**Metabolites detected in sham-operated rabbit abdominal aorta by negative-ion LC-MS**

Abdominal aortas were collected from New Zealand white rabbits that had a sham operation, an incision without balloon injury of the artery. The sham animals serve as controls for a balloon-injury atherosclerosis model. Frozen tissue was ground, extracted with cold 80% methanol and analysed by untargeted reverse-phase LC-MS in negative-ion mode.

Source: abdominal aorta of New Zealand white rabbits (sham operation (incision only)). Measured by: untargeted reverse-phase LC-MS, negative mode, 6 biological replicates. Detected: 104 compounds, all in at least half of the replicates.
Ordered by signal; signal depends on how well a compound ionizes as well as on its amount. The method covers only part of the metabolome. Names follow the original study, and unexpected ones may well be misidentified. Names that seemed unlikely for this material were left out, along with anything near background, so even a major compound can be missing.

- Arachidonic acid
- LPC 16:0
- LPC 18:2
- Taurine
- LPC 18:1
- Malic acid
- LPC 18:0
- Uridine
- Citric acid
- 3-Phosphoglyceric acid
- Palmitic acid
- LPE O-16:1
- FA 22:5
- LPE 18:2
- Pantothenic acid
- Adrenic acid
- LPE 20:4
- Stearic acid
- Guanosine
- Glycerol 3-phosphate
- LPE 18:1
- N-Acetylaspartic acid
- Dihomo-gamma-linolenic acid
- Docosapentaenoic acid
- Aspartic acid
- LPC 20:4
- Methionine sulfoxide
- Ascorbic acid
- LPE 18:0
- LPI 20:4
- LPC O-16:0
- Hippuric acid
- PC 16:0_20:4
- LPC 15:0
- Docosahexaenoic acid
- UDP-galactose
- Succinic acid
- LPI 18:1
- LPS 18:1
- UDP-N-acetylglucosamine
- LPC 16:1
- 6-Phosphogluconic acid
- LPS 18:0
- FA 20:2
- Fumaric acid
- LPC 17:0
- Indoxyl sulfate
- LPI 16:0
- FAD
- CMP
- UMP
- FA 20:1
- EPA
- Tyrosine
- PC 18:0_20:4
- AMP
- PC 16:0_16:1
- Xanthosine
- LPC 18:3
- LPC 14:0
- LPC 20:3
- LPE 22:5
- FMN
- Citrulline
- Allantoin
- PC 18:1_20:4
- LPI 18:2
- Thymidine
- ADP
- 12,13-DiHOME
- 9,10-DiHOME
- LPE O-18:1
- LPE 20:3
- cis-Aconitic acid
- LPE 22:4
- UDP-glucuronic acid
- Carnosine
- Sedoheptulose 7-phosphate
- NADP+
- PE 18:1_18:2
- LPE 16:1
- LPC 22:5
- PE 16:0_20:4
- Pentadecanoic acid
- PE O-16:1_22:5
- Anserine
- gamma-Glu-Leu
- LPC 22:4
- 2-Methylguanosine
- Lauric acid
- 2'-Deoxyinosine
- Kynurenine
- LPI 20:3
- PC 16:0_22:6
- GMP
- Deoxyuridine
- N2,N2-Dimethylguanosine
- FA 22:2
- Bilirubin
- Cystine
- IMP
- LPC 20:5
- 5'-Methylthioadenosine
- GDP

Free arachidonic acid and lysophosphatidylcholines (LPC 16:0, 18:2, 18:1) lead the list, alongside taurine and the citric-acid-cycle intermediates malate and citrate. Free fatty acids can be released by phospholipase activity during tissue handling, so part of their signal may reflect preparation. Hippuric acid and indoxyl sulfate are circulating metabolites of gut-microbial origin and most likely come from blood in the vessel wall.